# Intracellular metabolites of mouse immortalized bone marrow-derived macrophages after 2 h of α-keto-β-methylvalerate

Immortalized mouse bone marrow-derived macrophages were given fresh medium with 200 µM α-keto-β-methylvalerate (KMV) or plain medium for 2 hours. Their intracellular metabolites were then profiled by GC×GC-TOF mass spectrometry after derivatization. KMV is the branched-chain α-ketoacid made when isoleucine is transaminated, and cancer cells release it into their surroundings. Its further breakdown feeds acetyl-CoA and succinyl-CoA into the TCA cycle.

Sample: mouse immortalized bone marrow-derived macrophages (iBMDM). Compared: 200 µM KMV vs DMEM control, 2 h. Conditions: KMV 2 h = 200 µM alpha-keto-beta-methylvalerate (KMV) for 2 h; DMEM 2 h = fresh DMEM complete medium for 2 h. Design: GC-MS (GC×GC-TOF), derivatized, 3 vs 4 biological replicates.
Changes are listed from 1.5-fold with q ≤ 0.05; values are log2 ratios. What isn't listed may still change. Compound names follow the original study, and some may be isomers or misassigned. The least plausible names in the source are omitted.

Of 39 compounds tested, 1 was higher and none lower in “KMV 2 h” than in “DMEM 2 h”.

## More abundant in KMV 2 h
2-Oxoglutaric acid: +1.0.

At this early time point the metabolite that rose was the TCA cycle intermediate 2-oxoglutarate (α-ketoglutarate).